Asp-Ala

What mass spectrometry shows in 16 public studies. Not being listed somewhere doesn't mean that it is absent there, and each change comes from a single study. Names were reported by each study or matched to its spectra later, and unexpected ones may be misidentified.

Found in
- feces (Mus musculus) [3 studies]
- liver (Mus musculus) [2 studies]
- colon (Mus musculus) [2 studies]
- intestinal contents (Acrossocheilus fasciatus) [1 study]
- cultured cells (Bacillus siamensis) [1 study]
- whole larva (Bombyx mori) [1 study]
- hindgut (Cyprinus carpio) [1 study]
- hindgut (Cyprinus carpio with Aeromonas hydrophila) [1 study]
- liver (Gallus gallus) [1 study]
- T47D cells (Homo sapiens) [1 study]
- colon (Homo sapiens) [1 study]
- esophagus (Rattus norvegicus) [1 study]

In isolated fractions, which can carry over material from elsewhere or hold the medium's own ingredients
- cultured cells, culture medium (Saccharomyces cerevisiae) [1 study]
- cultured cells, culture medium (Saccharomyces cerevisiae with Weissella confusa) [1 study]
- cultured cells, culture medium (Weissella confusa) [1 study]